Metabolites detected in mouse serum by negative-mode reverse-phase LC-MS/MS

Blood serum was collected from control mice and from mice overexpressing SLC7A14 in POMC neurons of the hypothalamus. SLC7A14 is a lysosomal membrane protein that is abundant in the brain, and POMC neurons are a hypothalamic population that helps regulate energy balance. The study asked how this neuronal protein influences fat breakdown (lipolysis) in white adipose tissue during aging. This list covers compounds identified in negative ion mode, pooled across both groups.

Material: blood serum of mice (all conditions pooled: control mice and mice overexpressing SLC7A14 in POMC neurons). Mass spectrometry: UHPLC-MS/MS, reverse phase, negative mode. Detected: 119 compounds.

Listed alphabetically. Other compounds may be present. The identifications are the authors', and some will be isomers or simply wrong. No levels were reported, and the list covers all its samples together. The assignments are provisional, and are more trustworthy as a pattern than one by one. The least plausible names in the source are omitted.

1,5-Anhydroglucitol; 1-Methylguanosine; 12,13-DiHOME; 13-HODE; 19,20-DiHDPA; 2-Aminoadipic acid; 2-Oxoglutaric acid; 3-Aminoisobutyric acid; 3-Hydroxybutyric acid; 3-Methoxy-4-hydroxyphenylglycol sulfate; 4-Hydroxyphenyllactic acid; 5-Aminopentanoic acid; 7-Ketodeoxycholic acid; 7-Ketolithocholic acid; Acetylglycine; Adrenic acid.
Allantoin; Anserine; Arachidonic acid; Ascorbic acid; Aspartic acid; Carnosine; Cholic acid; Citric acid; Citrulline; Cysteine; Cytidine; Deoxycholic acid; Dihomo-gamma-linolenic acid; Docosahexaenoic acid; EPA; Ergothioneine.
FA 20:1; FA 20:2; FA 22:2; FA 22:5; FA 24:1; gamma-Glu-Leu; gamma-Glu-Tyr; Genistein; Gluconic acid; Glucuronic acid; Glutamine; Glycocholic acid; Hexanoylglycine; Histidine; Hydrocinnamic acid; Hydroxyglutaric acid.
Indoxyl sulfate; Inosine; Isobutyrylglycine; Isovalerylglycine; Leu-Ala; LPC 14:0; LPC 15:0; LPC 16:0; LPC 16:1; LPC 18:0; LPC 18:1; LPC 20:0; LPC 20:1; LPC 20:2; LPC 20:3; LPC 20:4.
LPC 20:5; LPC 22:0; LPC 22:4; LPE 16:1; LPE 18:0; LPE 18:1; LPE 18:2; LPE 20:4; LPI 16:0; LPI 18:2; Malic acid; Malonic acid; Methionine; MG 18:1; MG 18:2; N-Acetylalanine.
N-Acetylglutamic acid; N-Acetylmethionine; N-Acetylphenylalanine; N-Glycolylneuraminic acid; N6-Acetyllysine; Nonadecanoic acid; Ornithine; Orotic acid; PC 14:0_20:4; PC 16:0_16:0; PC 16:0_18:2; PC 16:1_18:2; PC 16:1_22:6; PC 18:0_18:2; PC 18:0_20:4; PC 18:0_22:5.
PC 18:0_22:6; PC O-16:0/18:2; PC O-16:1_18:2; PC O-16:1_22:6; PC O-18:1/22:6; PC O-18:1_20:4; PE 16:0_18:3; PE 18:0_18:2; PE 18:0_20:4; PE O-16:1_20:4; Phenyllactic acid; Pseudouridine; S-Adenosylhomocysteine; SDMA; Succinic acid; Taurine.
Taurochenodeoxycholic acid; Threonic acid; Thymidine; Thyroxine; Uric acid; Uridine; Urocanic acid.

Bile acids of several kinds were identified, including cholic acid, glycine- and taurine-conjugated forms such as taurochenodeoxycholic acid, and gut-derived secondary bile acids such as deoxycholic and 7-ketolithocholic acid. Much of the list consists of lysophosphatidylcholines and other lysophospholipids, together with polyunsaturated fatty acids and oxidized linoleate products such as 13-HODE and 12,13-DiHOME. Genistein and ergothioneine are most likely taken up from the diet.